Metabolite profiles of human HSC-3 oral cancer cells under glucose deprivation with or without erastin

Human HSC-3 oral squamous carcinoma cells were kept for 14 hours in one of three media: high-glucose DMEM, glucose-free DMEM, or glucose-free DMEM with erastin. Erastin blocks system Xc-, the cystine/glutamate antiporter built around SLC7A11 (xCT), and usually induces ferroptosis. In this study, however, system Xc- activity made glucose-deprived cells more likely to die, by consuming glutamate and exhausting NADPH. Whole-cell metabolites were profiled by untargeted GC-MS.

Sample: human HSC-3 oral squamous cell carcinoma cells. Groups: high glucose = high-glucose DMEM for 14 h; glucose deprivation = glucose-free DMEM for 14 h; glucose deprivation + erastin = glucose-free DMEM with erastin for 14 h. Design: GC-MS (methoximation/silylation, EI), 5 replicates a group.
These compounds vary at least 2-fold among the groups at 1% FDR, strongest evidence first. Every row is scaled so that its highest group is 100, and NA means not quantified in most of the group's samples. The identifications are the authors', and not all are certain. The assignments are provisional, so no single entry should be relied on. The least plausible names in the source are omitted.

| compound | high glucose | glucose deprivation | glucose deprivation + erastin |
| --- | --- | --- | --- |
| IMP | 100 | 3 | 6 |
| Aspartic acid | 12 | 39 | 100 |
| AMP | 100 | 3 | 5 |
| Glucose 1-phosphate | 100 | 9 | 21 |
| Cysteine | 50 | 100 | 20 |
| Guanine | 17 | 86 | 100 |
| 3-Hydroxy-3-methylglutaric acid | 24 | 76 | 100 |
| Pantothenic acid | 32 | 33 | 100 |
| Fructose 6-phosphate | 100 | 35 | 15 |
| Hypoxanthine | 28 | 71 | 100 |
| Glucose 6-phosphate | 100 | 35 | 13 |
| Citric acid | 30 | 56 | 100 |
| Glucose | 100 | 12 | 17 |
| Glycerol 3-phosphate | 100 | 34 | 34 |
| Putrescine | 100 | 24 | 39 |
| Taurine | 100 | 14 | 27 |
| Valine | 45 | 57 | 100 |
| Methionine | 36 | 52 | 100 |
| Glutamic acid | 44 | 49 | 100 |
| Nicotinamide | 100 | 39 | 61 |
| Lactic acid | 100 | 36 | 45 |
| 2-Hydroxyglutaric acid | 100 | 43 | 49 |
| Adenine | 42 | 58 | 100 |
| Ribose 5-phosphate | 100 | 44 | 48 |

Glucose, glucose 1-phosphate, glucose 6-phosphate and fructose 6-phosphate all peak in high-glucose medium, as expected when the sugar is supplied. IMP and AMP fall to a few percent of control in both glucose-free conditions. Cysteine is highest in glucose-free medium without erastin and drops to about a fifth of that with erastin, consistent with blocked cystine uptake.